Title: Phenylacetylglycine

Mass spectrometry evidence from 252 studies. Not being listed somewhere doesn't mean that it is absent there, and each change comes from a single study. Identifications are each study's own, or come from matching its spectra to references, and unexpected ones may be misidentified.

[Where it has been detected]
- blood serum (Mus musculus) | 44 studies
- feces (Mus musculus) | 27 studies
- liver (Mus musculus) | 18 studies
- blood serum (Rattus norvegicus) | 14 studies
- blood serum (Homo sapiens) | 10 studies
- blood plasma (Mus musculus) | 10 studies
- blood plasma (Homo sapiens) | 9 studies
- urine (Homo sapiens) | 8 studies
- blood serum (Bos taurus) | 5 studies
- heart (Mus musculus) | 5 studies
- blood serum (Sus scrofa) | 5 studies
- blood plasma (Bos taurus) | 4 studies
- feces (Homo sapiens) | 4 studies
- colon (Mus musculus) | 4 studies
- blood serum (Ovis aries) | 4 studies
- blood plasma (Rattus norvegicus) | 4 studies
- rumen fluid (Bos taurus) | 3 studies
- milk (Bos taurus) | 3 studies
- cecal contents (Gallus gallus) | 3 studies
- colon contents (Mus musculus) | 3 studies
- brain (Mus musculus) | 3 studies
- liver (Rattus norvegicus) | 3 studies
- feces (Bos taurus) | 2 studies
- rectal contents (Bos taurus) | 2 studies
- rumen fluid (Capra hircus) | 2 studies
- blood serum (Capra hircus) | 2 studies
- saliva (Homo sapiens) | 2 studies
- cecal contents (Mus musculus) | 2 studies
- intestinal contents (Mus musculus) | 2 studies
- lung (Mus musculus) | 2 studies
- placenta (Mus musculus) | 2 studies
- gastrocnemius muscle (Mus musculus) | 2 studies
- quadriceps muscle (Mus musculus) | 2 studies
- longissimus dorsi muscle (Ovis aries) | 2 studies
- esophagus (Rattus norvegicus) | 2 studies
- blood plasma (Sus scrofa) | 2 studies
- feces (Sus scrofa) | 2 studies
- liver (Bos grunniens) | 1 study
- jejunum (Bos grunniens) | 1 study
- jejunum (Bos grunniens with Escherichia coli) | 1 study
- jejunum (Bos grunniens with Escherichia coli with Pediococcus pentosaceus) | 1 study
- liver (Bos taurus) | 1 study
- colostrum (Bos taurus) | 1 study
- blood serum (Canis lupus familiaris) | 1 study
- blood plasma (Capra hircus) | 1 study
- skeletal muscle (Capra hircus) | 1 study
- rectal contents (Capra hircus) | 1 study
- feces (Capra hircus) | 1 study
- ovary (Capra hircus) | 1 study
- uterus (Capra hircus) | 1 study
- feces (Cervus elaphus) | 1 study
- feces (Felis catus) | 1 study
- blood plasma (Gallus gallus) | 1 study
- blood plasma (Gallus gallus with Mycoplasma synoviae) | 1 study
- nasal lavage fluid (Homo sapiens) | 1 study
- cerebrospinal fluid (Homo sapiens) | 1 study
- B cells (Homo sapiens) | 1 study
- B cells (Homo sapiens with Human gammaherpesvirus 4) | 1 study
- patient-derived xenograft tumor (Homo sapiens with Mus musculus) | 1 study
- uterine fluid (Homo sapiens) | 1 study
- glioblastoma xenograft (Homo sapiens with Mus musculus) | 1 study
- blood serum (Moschus berezovskii) | 1 study
- duodenal contents (Mus musculus) | 1 study
- jejunal contents (Mus musculus) | 1 study
- ileal contents (Mus musculus) | 1 study
- enthesis interstitial fluid (Mus musculus) | 1 study
- femur (Mus musculus) | 1 study
- heart left ventricle (Mus musculus) | 1 study
- feces (Mus musculus with Rhizopus microsporus) | 1 study
- jejunum (Mus musculus) | 1 study
- hippocampus (Mus musculus) | 1 study
- colorectal tumor (Mus musculus) | 1 study
- subcutaneous adipose tissue (Mus musculus) | 1 study
- stomach (Mus musculus) | 1 study
- epididymal white adipose tissue (Mus musculus) | 1 study
- skeletal muscle (Mus musculus) | 1 study
- visceral white adipose tissue (Mus musculus) | 1 study
- prostate (Mus musculus) | 1 study
- fetal serum (Mus musculus) | 1 study
- blood serum (Mus musculus with Babesia microti) | 1 study
- testis (Mus musculus) | 1 study
- blood plasma (Oryctolagus cuniculus) | 1 study
- abdominal aorta (Oryctolagus cuniculus) | 1 study
- blood plasma (Ovis aries) | 1 study
- rumen fluid (Ovis aries) | 1 study
- colonic contents (Ovis aries) | 1 study
- feces (Ovis aries) | 1 study
- feces (Panthera tigris altaica) | 1 study
- cecal contents (Rattus norvegicus) | 1 study
- feces (Rattus norvegicus) | 1 study
- colon (Rattus norvegicus) | 1 study
- kidney (Rattus norvegicus) | 1 study
- feces (Rhinolophus ferrumequinum) | 1 study
- cervix (Sus scrofa) | 1 study
- endometrium (Sus scrofa) | 1 study
- jejunum (Sus scrofa) | 1 study
- heart (Sus scrofa) | 1 study
- ileum (Sus scrofa) | 1 study
- jejunal contents (Sus scrofa) | 1 study

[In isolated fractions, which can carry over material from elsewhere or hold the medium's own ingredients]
- duodenum, mucus (Camelus bactrianus) | 1 study
- jejunum, mucus (Camelus bactrianus) | 1 study
- ileum, mucus (Camelus bactrianus) | 1 study
- HepaRG cells, culture medium (Homo sapiens) | 1 study
- hepatocytes, culture medium (Homo sapiens) | 1 study
- proximal colon, mucus (Mus musculus) | 1 study
- mid colon, mucus (Mus musculus) | 1 study
- distal colon, mucus (Mus musculus) | 1 study
- MSIE cells, culture medium (Mus musculus) | 1 study
- hepatocytes, culture medium (Rattus norvegicus) | 1 study

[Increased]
- co-housed with pet store mice (4 weeks) vs specific pathogen-free, BALB/c [blood serum of BALB/c mice]: 3-fold (n=6)
- anemia of chronic renal failure vs healthy controls [blood serum of adults]: 10-fold (n=20)
- heat stress vs normal control [blood serum of dairy goats]: 2.8-fold (n=6)
- fatal vs asymptomatic COVID-19 [serum of adult COVID-19 patients without major comorbidities]: 3-fold (n=16)
- end-stage renal disease vs healthy [blood serum of adults]: 13-fold (n=68)
- 60 days old vs 1 day old [blood serum of female Jining Grey goats]: 15-fold (n=10)
- embryonic day 19.5 vs 15.5 [brain of mouse embryos in late gestation]: 2.5-fold (n=6)
- DSS-induced colitis vs healthy control [colon tissue of male C57BL/6 mice]: 2.9-fold (n=6)
- Peptostreptococcus stomatis vs no bacterial intervention [colorectal tumours of AOM/DSS-treated female C57BL/6J mice]: 4.5-fold (n=3)
- Faecalibacterium prausnitzii plus Peptostreptococcus stomatis vs no bacterial intervention [colorectal tumours of AOM/DSS-treated female C57BL/6J mice]: 2.2-fold (n=3)
- wild vs captive red deer [feces of Gansu red deer (Cervus elaphus kansuensis)]: 7-fold (n=6)
- embryonic day 19.5 vs 15.5 [liver of mouse embryos in late gestation]: 6.1-fold (n=6)
- 2 months old vs newborn [ovaries of female Jining Gray goats]: 6.9-fold (n=5)
- embryonic day 19.5 vs 15.5 [placenta of mouse embryos in late gestation]: 2-fold (n=6)
- 2 months old vs newborn [uterus of female Jining Gray goats]: 46-fold (n=5)

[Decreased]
- high-fat high-fructose diet vs basal diet (10 weeks) [blood plasma of male Sprague-Dawley rats]: 2.3-fold (n=6)
- acute GvHD onset vs no GvHD, both after allogeneic stem cell transplant [EDTA blood plasma of adults]: 2.2-fold (n=12)
- transplant recipients at acute GvHD onset vs healthy sibling donors [EDTA blood plasma of adults]: 2.1-fold (n=12)
- alcohol dependence with 24 h withdrawal vs water controls [blood serum of Wistar rats]: 1.9-fold (n=8)
- summer heat stress vs normal conditions, growing heifers [blood serum of Holstein dairy cattle]: 3.7-fold (n=6)
- oncolytic VSVΔ51 injection vs PBS [feces of female mice]: 16-fold (n=4)
- live vs heat-inactivated oral C. muridarum, day 7 [feces of female C57BL/6J mice]: 64-fold (n=6)
- ERRα knockout vs wild type [hearts of 15-week-old male FVB mice]: 2.2-fold (n=8)
- unilateral ischemia-reperfusion vs sham surgery (day 10) [kidney of adult male C57BL/6 mice]: 9.2-fold (n=4)
- postnatal day 3 vs embryonic day 18 [lenses of wild-type C57BL/6J mice]: 3.5-fold (n=4)
- postnatal day 9 vs postnatal day 6 [lenses of wild-type C57BL/6J mice]: 2.1-fold (n=4)
- high-fat high-sucrose diet vs low-fat low-sucrose diet [liver of C57BL/6 mice]: 2-fold (n=8)